**Targeted amino acids, carnitines and related metabolites in human serum from adults without acute infection**

Serum was taken from adults from the general population who reported no acute infection, as the reference group for a study of severe COVID-19. A targeted LC-MS panel was quantified against authentic standards and isotope-labelled internal standards. The panel covers amino acids, short- and medium-chain acylcarnitines, and metabolites of the tryptophan–kynurenine and arginine–urea cycle pathways.

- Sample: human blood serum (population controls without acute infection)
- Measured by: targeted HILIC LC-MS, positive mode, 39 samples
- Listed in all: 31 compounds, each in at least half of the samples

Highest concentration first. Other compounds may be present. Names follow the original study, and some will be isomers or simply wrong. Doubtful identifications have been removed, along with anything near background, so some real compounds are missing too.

1. Glutamine
2. Glycine
3. Valine
4. Proline
5. Lysine
6. Alanine
7. Serine
8. Threonine
9. Glutamic acid
10. Ornithine
11. Histidine
12. Creatinine
13. Leucine
14. Phenylalanine
15. Tryptophan
16. Arginine
17. Tyrosine
18. Carnitine
19. Taurine
20. Asparagine
21. Citrulline
22. Methionine
23. Cystine
24. Aspartic acid; detected in 22 of 39
25. 4-Hydroxyproline
26. CAR 2:0
27. Kynurenine
28. CAR 3:0
29. CAR 4:0
30. CAR 5:0
31. CAR 8:0

Glutamine is the most abundant compound measured, followed by glycine, valine and proline, while acylcarnitines fall steeply with chain length from acetylcarnitine (CAR 2:0) to octanoylcarnitine (CAR 8:0).